Annotated leaf metabolites of Ageratum conyzoides

Leaves of Ageratum conyzoides, a widespread weedy Asteraceae herb, were dried and extracted with aqueous ethanol. After removal of lipophilic material with hexane, the extract was analysed by liquid chromatography with high-resolution mass spectrometry. The extract belonged to a screen of Asteraceae species for inhibitors of Leishmania major dihydroorotate dehydrogenase, which catalyses a step of de novo pyrimidine synthesis.

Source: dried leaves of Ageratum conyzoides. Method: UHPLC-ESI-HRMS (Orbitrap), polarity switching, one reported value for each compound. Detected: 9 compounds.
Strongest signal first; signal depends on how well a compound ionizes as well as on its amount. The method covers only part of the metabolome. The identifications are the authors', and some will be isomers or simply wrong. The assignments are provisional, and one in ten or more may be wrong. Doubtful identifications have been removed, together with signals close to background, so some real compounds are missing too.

5-O-Feruloylquinic acid; Cryptochlorogenic acid; Quinic acid; Rutin; Methyl 5-O-caffeoylquinate; 5-Caffeoylquinic acid; Kaempferol 3-O-rutinoside; Coumaric acid; Ferulic acid.

Hydroxycinnamoyl quinic acid esters are prominent here, with a feruloylquinic acid at the top. Rutin and kaempferol 3-O-rutinoside are also present, along with free coumaric and ferulic acids.